Title: ADMA

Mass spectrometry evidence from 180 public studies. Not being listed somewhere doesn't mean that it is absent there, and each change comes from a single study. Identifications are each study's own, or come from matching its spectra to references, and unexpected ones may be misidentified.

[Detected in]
- blood serum (Homo sapiens)	15 studies
- liver (Mus musculus)	15 studies
- blood plasma (Homo sapiens)	12 studies
- blood serum (Mus musculus)	11 studies
- feces (Mus musculus)	6 studies
- urine (Homo sapiens)	5 studies
- feces (Homo sapiens)	5 studies
- blood serum (Rattus norvegicus)	5 studies
- colon (Homo sapiens)	3 studies
- brain (Mus musculus)	3 studies
- bone marrow-derived macrophages (Mus musculus)	3 studies
- blood plasma (Rattus norvegicus)	3 studies
- blood serum (Gallus gallus)	2 studies
- A549 cells (Homo sapiens)	2 studies
- blood plasma (Macaca mulatta with Plasmodium knowlesi)	2 studies
- testis (Mus musculus)	2 studies
- blood plasma (Mus musculus)	2 studies
- intestinal contents (Mus musculus)	2 studies
- heart (Mus musculus)	2 studies
- feces (Rattus norvegicus)	2 studies
- blood serum (Sus scrofa)	2 studies
- immature Sertoli cells (Sus scrofa)	2 studies
- milk (Sus scrofa)	2 studies
- lung (Bos grunniens)	1 study
- liver (Bos grunniens)	1 study
- milk (Bos grunniens)	1 study
- blood serum (Bos taurus)	1 study
- milk (Bos taurus)	1 study
- mammary epithelial cells (Bos taurus)	1 study
- milk (Bubalus bubalis)	1 study
- milk (Camelus bactrianus)	1 study
- blood serum (Canis lupus familiaris)	1 study
- blood plasma (Canis lupus familiaris)	1 study
- milk (Capra hircus)	1 study
- antler tip mesenchyme (Cervus nippon)	1 study
- hindgut (Cyprinus carpio)	1 study
- hindgut (Cyprinus carpio with Aeromonas hydrophila)	1 study
- larva (Danio rerio)	1 study
- intestine (Danio rerio)	1 study
- liver (Eleutheronema tetradactylum)	1 study
- epidermis (Epinephelus fuscoguttatus x Epinephelus lanceolatus)	1 study
- milk (Equus asinus)	1 study
- milk (Equus caballus)	1 study
- HL-60 cells (Homo sapiens)	1 study
- carotid atherosclerotic plaque (Homo sapiens)	1 study
- NCI-H2452 cells (Homo sapiens)	1 study
- nasal lavage fluid (Homo sapiens)	1 study
- bronchoalveolar lavage fluid (Homo sapiens with Mycoplasma pneumoniae)	1 study
- vaginal secretion (Homo sapiens)	1 study
- vagina (Homo sapiens)	1 study
- MDA-MB-231 cells (Homo sapiens)	1 study
- H1792 cells (Homo sapiens)	1 study
- HK-2 cells (Homo sapiens)	1 study
- U2OS cells (Homo sapiens)	1 study
- HEK293 cells (Homo sapiens)	1 study
- stomach (Homo sapiens)	1 study
- AGS cells (Homo sapiens)	1 study
- left atrial appendage (Homo sapiens)	1 study
- CD14+ monocytes (Homo sapiens)	1 study
- synovial fluid (Homo sapiens)	1 study
- tear fluid (Homo sapiens)	1 study
- A549 cells (Homo sapiens with Alphainfluenzavirus influenzae)	1 study
- kidney (Homo sapiens)	1 study
- gastric cancer cell lines (Homo sapiens)	1 study
- ciPTEC cells (Homo sapiens)	1 study
- HEK293T cells (Homo sapiens)	1 study
- cerebrospinal fluid (Homo sapiens)	1 study
- cerebrospinal fluid (Homo sapiens with Trypanosoma brucei)	1 study
- THP-1 cells (Homo sapiens)	1 study
- uterine fluid (Homo sapiens)	1 study
- SCC13 cells (Homo sapiens)	1 study
- regulatory T cells (Homo sapiens)	1 study
- follicular fluid (Homo sapiens)	1 study
- cultured cells (Komagataella phaffii)	1 study
- intestinal contents (Larimichthys crocea)	1 study
- colon (Macaca fascicularis)	1 study
- blood plasma (Macaca fascicularis with Plasmodium knowlesi)	1 study
- bone marrow plasma (Macaca fascicularis with Plasmodium knowlesi)	1 study
- blood plasma (Macaca mulatta with Plasmodium coatneyi)	1 study
- bone marrow plasma (Macaca mulatta with Plasmodium knowlesi)	1 study
- lung (Mus musculus)	1 study
- sperm (Mus musculus)	1 study
- MPC-5 cells (Mus musculus)	1 study
- BV-2 cells (Mus musculus)	1 study
- tumor-associated macrophages (Mus musculus)	1 study
- colon contents (Mus musculus)	1 study
- MC3T3-E1 cells (Mus musculus)	1 study
- intestine (Mus musculus)	1 study
- left ventricle (Mus musculus)	1 study
- gastrocnemius muscle (Mus musculus)	1 study
- intestinal contents (Mus musculus with Escherichia coli)	1 study
- stomach (Mus musculus)	1 study
- NIH-3T3 cells (Mus musculus)	1 study
- peritoneal macrophages (Mus musculus)	1 study
- cerebral cortex (Mus musculus)	1 study
- renal cortex (Mus musculus)	1 study
- renal medulla (Mus musculus)	1 study
- macrophages (Mus musculus)	1 study
- blood serum (Ovis aries)	1 study
- milk (Ovis aries)	1 study
- liver (Rattus norvegicus)	1 study
- colon (Rattus norvegicus)	1 study
- kidney (Rattus norvegicus)	1 study
- urine (Rattus norvegicus)	1 study
- left ventricle (Rattus norvegicus)	1 study
- CTX TNA2 cells (Rattus norvegicus)	1 study
- NRK-49F cells (Rattus norvegicus)	1 study
- intestine (Seriola dumerili)	1 study
- cultured cells (Skeletonema marinoi)	1 study
- blood plasma (Sus scrofa)	1 study
- placenta (Sus scrofa)	1 study
- ileum (Sus scrofa)	1 study
- Sertoli cells (Sus scrofa)	1 study
- facial skin (microbial community with Mus musculus)	1 study

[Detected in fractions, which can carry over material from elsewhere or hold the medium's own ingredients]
- duodenum, mucus (Camelus bactrianus)	1 study
- jejunum, mucus (Camelus bactrianus)	1 study
- ileum, mucus (Camelus bactrianus)	1 study
- glioblastoma stem cells, culture medium (Homo sapiens)	1 study
- glioblastoma stem cells, culture medium (Homo sapiens with Rattus norvegicus)	1 study
- bone marrow, blood plasma (Macaca mulatta with Plasmodium knowlesi)	1 study
- brain organoids, culture medium (Rattus norvegicus)	1 study
- cultured cells, culture medium (Trypanosoma congolense)	1 study
- culture medium (Trypanosoma congolense)	1 study

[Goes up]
- fasting blood serum from adults; diabetic kidney disease vs controls: 2.3-fold (n=8)
- cultured bloodstream-form Trypanosoma brucei brucei Lister 427; S-MGB-234 (0.8 µM, 8 h) vs DMSO vehicle: 2.3-fold (n=4)
- surgical colon tissue from colorectal cancer patients aged 55 or older; right-sided colon tumour vs normal colon tissue, women: 4.9-fold (n=12)
- surgical colon tissue from colorectal cancer patients aged 55 or older; right-sided colon tumour vs normal colon tissue, men: 2.6-fold (n=27)
- surgical colon tissue from colorectal cancer patients aged 55 or older; left-sided colon tumour vs normal colon tissue, women: 3.9-fold (n=12)
- surgical colon tissue from colorectal cancer patients aged 55 or older; left-sided colon tumour vs normal colon tissue, men: 2.7-fold (n=27)
- cells of Skeletonema marinoi RCC 75 cultures; 50 PSU vs 35 PSU salinity (24 h): 1.8-fold (n=5)
- liver of male ICR mice; tetracycline vs saline: 1.7-fold (n=7)

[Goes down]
- human A549 lung carcinoma cells; Newcastle disease virus infection (MOI 3, 24 h) vs mock: 3.1-fold (n=5)
- porcine immature Sertoli cells; chloroquine (20 µM, 36 h) vs untreated: 23-fold (n=4)
- surgically resected human kidney tissue from clear cell renal cell carcinoma patients; ccRCC tumour vs adjacent normal kidney: 1.6-fold (n=11)

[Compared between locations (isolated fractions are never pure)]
- Camelus bactrianus mucus; ileal vs duodenal Peyer's patches: 4.2-fold higher (n=6)